**Metabolites detected in Auricularia heimuer fruiting bodies by positive-mode LC-MS**

Fruiting bodies of the cultivated black wood-ear mushroom Auricularia heimuer, from two strains grown at 10%, 15% and 20% oxygen, were extracted in aqueous methanol and analysed by untargeted reverse-phase LC-MS in positive ion mode. The aim of the wider study was to relate oxygen supply to fruiting-body pigmentation. The page lists the compounds annotated across all samples together, without amounts.

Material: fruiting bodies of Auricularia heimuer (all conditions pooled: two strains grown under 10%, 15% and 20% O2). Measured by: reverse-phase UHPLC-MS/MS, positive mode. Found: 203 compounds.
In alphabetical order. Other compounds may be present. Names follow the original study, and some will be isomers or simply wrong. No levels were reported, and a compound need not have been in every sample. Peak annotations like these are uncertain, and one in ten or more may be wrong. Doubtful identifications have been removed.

- 2-Aminoadipic acid
- 5'-Methylthioadenosine
- Adenosine
- Ala-Ala
- Ala-Arg
- Ala-Glu
- Ala-Gly
- Ala-Ile
- Ala-Leu
- Ala-Met
- Ala-Phe
- Ala-Pro
- Ala-Trp
- Ala-Tyr
- Ala-Val
- Alanine
- AMP
- Arg-Ala
- Arg-Asp
- Arg-Glu
- Arg-Ile
- Arg-Met
- Arg-Phe
- Arg-Pro
- Arg-Tyr
- Arg-Val
- Asn-Ala
- Asn-Asn
- Asn-Asp
- Asn-Ile
- Asn-Leu
- Asn-Phe
- Asn-Trp
- Asn-Tyr
- Asn-Val
- Asp-Glu
- Asp-Leu
- Asp-Ser
- Asp-Tyr
- Asp-Val
- Asparagine
- Aspartic acid
- Betaine
- CAR 2:0
- Carnitine
- CDP-choline
- Citrulline
- Cyclo(Leu-Pro)
- Cytosine
- Deoxycytidine
- DG 18:2_18:3
- Ergosta-4,6,8(14),22-tetraen-3-ol
- Ergothioneine
- GABA
- gamma-Glu-Leu
- Gln-Ala
- Gln-Asn
- Gln-Asp
- Gln-Gln
- Gln-Glu
- Gln-Ile
- Gln-Leu
- Gln-Phe
- Gln-Val
- Glu-Ile
- Glu-Leu
- Glu-Phe
- Glu-Tyr
- Gluconolactone
- Glucose 1-phosphate
- Glutathione
- Gly-Ile
- Gly-Leu
- Gly-Phe
- Gly-Pro
- Gly-Tyr
- Gly-Val
- Glycerophosphocholine
- Hercynine
- Ile-Ala
- Ile-Arg
- Ile-Glu
- Ile-Gly
- Ile-Ile
- Ile-Thr
- Ile-Trp
- Ile-Tyr
- Ile-Val
- Inositol
- Isoleucine
- Leu-Ala
- Leu-Arg
- Leu-Asn
- Leu-Asp
- Leu-Gln
- Leu-Glu
- Leu-Gly
- Leu-His
- Leu-Ile
- Leu-Phe
- Leu-Pro
- Leu-Thr
- Leu-Trp
- Leu-Val
- Leucine
- LPC 18:1
- LPC 18:2
- LPE 16:0
- LPE 16:1
- Lys-Ala
- Lys-Asn
- Lys-Gln
- Lys-Glu
- Lys-Gly
- Lys-Ile
- Lys-Met
- Lys-Phe
- Lys-Ser
- Lys-Tyr
- Lys-Val
- Lysine
- Met-Arg
- Met-Gln
- Met-Ile
- Met-Leu
- Met-Phe
- Met-Thr
- Met-Val
- Methionine
- Methionine sulfoxide
- MG 18:1
- MG 18:2
- N-Acetylglutamic acid
- N6,N6,N6-Trimethyllysine
- Nicotinamide
- Ornithine
- PC 16:0_18:1
- PC 18:2_18:2
- Phe-Ala
- Phe-Arg
- Phe-Asp
- Phe-Gln
- Phe-Gly
- Phe-His
- Phe-Ile
- Phe-Leu
- Phe-Lys
- Phe-Met
- Phe-Phe
- Phe-Tyr
- Phe-Val
- Phenylalanine
- Phosphocholine
- Phytosphingosine
- Pipecolic acid
- Pro-Pro
- Pro-Val
- Proline
- Pyridoxal
- Pyridoxine
- Pyroglutamic acid
- Saccharopine
- Spermidine
- Threonine
- Trp-Ala
- Trp-Asn
- Trp-Asp
- Trp-Gln
- Trp-Glu
- Trp-Gly
- Trp-Ile
- Trp-Phe
- Trp-Pro
- Trp-Ser
- Trp-Thr
- Trp-Val
- Tyr-Arg
- Tyr-Asn
- Tyr-Asp
- Tyr-Glu
- Tyr-His
- Tyr-Ile
- Tyr-Leu
- Tyr-Met
- Tyr-Phe
- Tyr-Pro
- Tyr-Ser
- Tyr-Trp
- Tyr-Tyr
- Tyr-Val
- Tyrosine
- Val-Ala
- Val-Arg
- Val-Gln
- Val-Gly
- Val-His
- Val-Leu
- Val-Lys
- Val-Pro
- Val-Thr
- Val-Trp
- Val-Val
- Valine

Ergothioneine, a sulfur-containing antioxidant made by many fungi, and its precursor hercynine appear together with an ergostane-type sterol, consistent with fungal tissue. The list is dominated by amino acids and dipeptides; because leucine and isoleucine share the same mass, dipeptide assignments involving either residue are tentative.